Title: Targeted metabolite panel of human serum from healthy adults

Serum from healthy adult volunteers was profiled with a targeted LC-MS/MS panel in multiple-reaction-monitoring mode. The panel covers amino acids and their keto acids, free fatty acids and oxylipins, acylcarnitines, bile acids and their conjugates, steroids and diet- or microbe-derived compounds. These volunteers were recruited as the comparison group for a study of alcoholic liver disease and the gut microbiota.

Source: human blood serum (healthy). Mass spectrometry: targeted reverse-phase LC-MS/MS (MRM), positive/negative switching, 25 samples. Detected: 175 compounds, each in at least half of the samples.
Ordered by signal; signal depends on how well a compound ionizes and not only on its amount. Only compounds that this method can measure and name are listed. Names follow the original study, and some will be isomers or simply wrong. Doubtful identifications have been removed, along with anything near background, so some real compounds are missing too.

{"rank": 1, "compound": "Urea"}
{"rank": 2, "compound": "Dehydroepiandrosterone sulfate"}
{"rank": 3, "compound": "Leucine"}
{"rank": 4, "compound": "Retinol"}
{"rank": 5, "compound": "Isoleucine"}
{"rank": 6, "compound": "Oleic acid"}
{"rank": 7, "compound": "2-Hydroxyvaleric acid"}
{"rank": 8, "compound": "Citric acid"}
{"rank": 9, "compound": "Ketoleucine"}
{"rank": 10, "compound": "Linoleic acid"}
{"rank": 11, "compound": "3-Methyl-2-oxovaleric acid"}
{"rank": 12, "compound": "Histidine"}
{"rank": 13, "compound": "Dimethylamine"}
{"rank": 14, "compound": "Arachidonic acid"}
{"rank": 15, "compound": "Pyruvic acid"}
{"rank": 16, "compound": "Adrenic acid"}
{"rank": 17, "compound": "Ethanolamine"}
{"rank": 18, "compound": "Palmitoleic acid"}
{"rank": 19, "compound": "alpha-Linolenic acid"}
{"rank": 20, "compound": "1-Methylhistidine"}
{"rank": 21, "compound": "Isocitric acid"}
{"rank": 22, "compound": "Nonanoic acid"}
{"rank": 23, "compound": "Docosahexaenoic acid"}
{"rank": 24, "compound": "N-Acetyllactosamine"}
{"rank": 25, "compound": "Ascorbic acid"}
{"rank": 26, "compound": "Phenol sulfate"}
{"rank": 27, "compound": "Imidazoleacetic acid"}
{"rank": 28, "compound": "FA 20:3"}
{"rank": 29, "compound": "3-Hydroxyisovaleric acid"}
{"rank": 30, "compound": "Caproic acid"}
{"rank": 31, "compound": "Palmitic acid"}
{"rank": 32, "compound": "Pro-Hyp"}
{"rank": 33, "compound": "N-(3-Acetamidopropyl)pyrrolidin-2-one"}
{"rank": 34, "compound": "Indoxyl sulfate"}
{"rank": 35, "compound": "Phenylpyruvic acid"}
{"rank": 36, "compound": "3,4-Dihydroxyphenylacetic acid"}
{"rank": 37, "compound": "Theophylline"}
{"rank": 38, "compound": "EPA"}
{"rank": 39, "compound": "Caffeine"}
{"rank": 40, "compound": "Docosapentaenoic acid"}
{"rank": 41, "compound": "Lauric acid"}
{"rank": 42, "compound": "Hydroxyphenyllactic acid"}
{"rank": 43, "compound": "Indolelactic acid"}
{"rank": 44, "compound": "Capric acid"}
{"rank": 45, "compound": "Glycocholic acid"}
{"rank": 46, "compound": "Cotinine"}
{"rank": 47, "compound": "1-Methylinosine"}
{"rank": 48, "compound": "Pantothenic acid"}
{"rank": 49, "compound": "Val-Ile"}
{"rank": 50, "compound": "Isoursodeoxycholic acid"}
{"rank": 51, "compound": "2-Hydroxycaproic acid"}
{"rank": 52, "compound": "Adipic acid"}
{"rank": 53, "compound": "Dihydrothymine"}
{"rank": 54, "compound": "Caprylic acid"}
{"rank": 55, "compound": "1-Methylhydantoin"}
{"rank": 56, "compound": "4-Hydroxyphenylpyruvic acid"}
{"rank": 57, "compound": "Pyridoxamine"}
{"rank": 58, "compound": "2-Hydroxy-3-methylpentanoic acid"}
{"rank": 59, "compound": "13-HODE"}
{"rank": 60, "compound": "Glutathione"}
{"rank": 61, "compound": "Cortisol"}
{"rank": 62, "compound": "4-Acetamidobutanoic acid"}
{"rank": 63, "compound": "Glycoursodeoxycholic acid"}
{"rank": 64, "compound": "CAR 20:4"}
{"rank": 65, "compound": "Cholic acid"}
{"rank": 66, "compound": "5-Hydroxyhexanoic acid"}
{"rank": 67, "compound": "Pentadecanoic acid"}
{"rank": 68, "compound": "Thymine"}
{"rank": 69, "compound": "Hippuric acid"}
{"rank": 70, "compound": "6-Oxopiperidine-2-carboxylic acid"}
{"rank": 71, "compound": "Xanthurenic acid"}
{"rank": 72, "compound": "Urobilin"}
{"rank": 73, "compound": "Theobromine"}
{"rank": 74, "compound": "Isodeoxycholic acid"}
{"rank": 75, "compound": "Glycochenodeoxycholic acid 3-sulfate"}
{"rank": 76, "compound": "2-Hydroxy-2-methylbutyric acid"}
{"rank": 77, "compound": "Isobutyrylglycine"}
{"rank": 78, "compound": "3-(3,4-Dimethoxyphenyl)propionic acid"}
{"rank": 79, "compound": "Taurochenodeoxycholic acid"}
{"rank": 80, "compound": "Ursodeoxycholic acid"}
{"rank": 81, "compound": "Deoxycholic acid"}
{"rank": 82, "compound": "1-Methyluric acid"}
{"rank": 83, "compound": "11-HETE"}
{"rank": 84, "compound": "CAR 10:0"}
{"rank": 85, "compound": "Glycoursodeoxycholic acid 3-sulfate"}
{"rank": 86, "compound": "CAR 8:0"}
{"rank": 87, "compound": "15-HETE"}
{"rank": 88, "compound": "Ile-Leu"}
{"rank": 89, "compound": "CAR 18:1"}
{"rank": 90, "compound": "Glycochenodeoxycholic acid 3-glucuronide"}
{"rank": 91, "compound": "Leu-Phe"}
{"rank": 92, "compound": "gamma-Glu-Tyr"}
{"rank": 93, "compound": "3-Hydroxydecanoic acid"}
{"rank": 94, "compound": "3,5-Dihydroxybenzoic acid"}
{"rank": 95, "compound": "N1-Acetylspermidine"}
{"rank": 96, "compound": "Nicotinamide"}
{"rank": 97, "compound": "N1-Acetylspermine"}
{"rank": 98, "compound": "Glycodeoxycholic acid 3-sulfate"}
{"rank": 99, "compound": "Glycodeoxycholic acid 3-glucuronide"}
{"rank": 100, "compound": "13-HDHA"}
{"rank": 101, "compound": "Indole-3-acetic acid"}
{"rank": 102, "compound": "5-HETE"}
{"rank": 103, "compound": "CAR 16:0"}
{"rank": 104, "compound": "Pregnenolone sulfate"}
{"rank": 105, "compound": "Sulfolithocholylglycine"}
{"rank": 106, "compound": "Piperine"}
{"rank": 107, "compound": "Putrescine"}
{"rank": 108, "compound": "Ethyl glucuronide"}
{"rank": 109, "compound": "Octadecanedioic acid"}
{"rank": 110, "compound": "CAR 4:0"}
{"rank": 111, "compound": "9-HETE"}
{"rank": 112, "compound": "3-Hydroxyoctanoic acid"}
{"rank": 113, "compound": "CAR 12:0"}
{"rank": 114, "compound": "S-Adenosylhomocysteine"}
{"rank": 115, "compound": "2-Aminooctanoic acid"}
{"rank": 116, "compound": "Indole-3-pyruvic acid"}
{"rank": 117, "compound": "2-Hydroxydecanoic acid"}
{"rank": 118, "compound": "CAR 5:0"}
{"rank": 119, "compound": "3-Methyluridine"}
{"rank": 120, "compound": "Chenodeoxycholic acid 3-glucuronide"}
{"rank": 121, "compound": "Phe-Trp"}
{"rank": 122, "compound": "5-Hydroxyindole"}
{"rank": 123, "compound": "Taurocholic acid"}
{"rank": 124, "compound": "2-Methylbutyrylcarnitine"}
{"rank": 125, "compound": "Sphingosine"}
{"rank": 126, "compound": "CAR 6:0"}
{"rank": 127, "compound": "2-Hydroxystearic acid"}
{"rank": 128, "compound": "8-HDHA"}
{"rank": 129, "compound": "N-Acetylproline"}
{"rank": 130, "compound": "2'-O-Methyluridine"}
{"rank": 131, "compound": "Vanillylmandelic acid"}
{"rank": 132, "compound": "1-Methylxanthine"}
{"rank": 133, "compound": "Cortisone"}
{"rank": 134, "compound": "Taurodeoxycholic acid 3-sulfate"}
{"rank": 135, "compound": "cAMP"}
{"rank": 136, "compound": "N6-Carbamoylthreonyladenosine"}
{"rank": 137, "compound": "Tetradecanedioic acid"}
{"rank": 138, "compound": "N-Acetylmethionine"}
{"rank": 139, "compound": "3-(4-Methoxyphenyl)propanoic acid"}
{"rank": 140, "compound": "Taurochenodeoxycholic acid 3-sulfate"}
{"rank": 141, "compound": "1,3-Dimethyluric acid"}
{"rank": 142, "compound": "Hyocholic acid"}
{"rank": 143, "compound": "N-Acetyltryptophan"}
{"rank": 144, "compound": "Glycohyocholic acid"}
{"rank": 145, "compound": "N-Acetylphenylalanine"}
{"rank": 146, "compound": "N-Lactoyl-phenylalanine"}
{"rank": 147, "compound": "Ursodeoxycholic acid 3-sulfate"}
{"rank": 148, "compound": "Taurolithocholic acid 3-sulfate"}
{"rank": 149, "compound": "Phe-Glu"}
{"rank": 150, "compound": "CAR 14:0"}
{"rank": 151, "compound": "N-Acetyltyrosine"}
{"rank": 152, "compound": "3-Methylxanthine"}
{"rank": 153, "compound": "Indole-3-carboxaldehyde"}
{"rank": 154, "compound": "Tauroursodeoxycholic acid"}
{"rank": 155, "compound": "Testosterone"}
{"rank": 156, "compound": "CAR 5:1"}
{"rank": 157, "compound": "Phe-Phe"}
{"rank": 158, "compound": "Serotonin"}
{"rank": 159, "compound": "Deoxycholic acid 3-sulfate"}
{"rank": 160, "compound": "Norcholic acid"}
{"rank": 161, "compound": "Oxindole"}
{"rank": 162, "compound": "Thr-Leu"}
{"rank": 163, "compound": "Acetaminophen"}
{"rank": 164, "compound": "Leu-Leu"}
{"rank": 165, "compound": "11beta-Hydroxyandrostenedione"}
{"rank": 166, "compound": "3-Methoxy-4-hydroxyphenylglycol sulfate"}
{"rank": 167, "compound": "Val-Met"}
{"rank": 168, "compound": "Salicyluric acid"}
{"rank": 169, "compound": "3-Hydroxysebacic acid"}
{"rank": 170, "compound": "Adipoylcarnitine"}
{"rank": 171, "compound": "Phe-Ala"}
{"rank": 172, "compound": "Glycocholic acid 3-sulfate"}
{"rank": 173, "compound": "Ile-Ser"}
{"rank": 174, "compound": "Androstenedione"}
{"rank": 175, "compound": "6-Hydroxymelatonin"}

Urea and dehydroepiandrosterone sulfate lead the list, followed by the branched-chain amino acids leucine and isoleucine with their keto acids, ketoleucine and 3-methyl-2-oxovaleric acid, and by free fatty acids such as oleic, linoleic and arachidonic acid. Exposures from diet and lifestyle also appear: caffeine, theophylline and theobromine from coffee and tea, cotinine from tobacco, and piperine from pepper. Each compound ionizes with its own efficiency in this assay, so ranks between different compounds are only a rough guide to their relative amounts.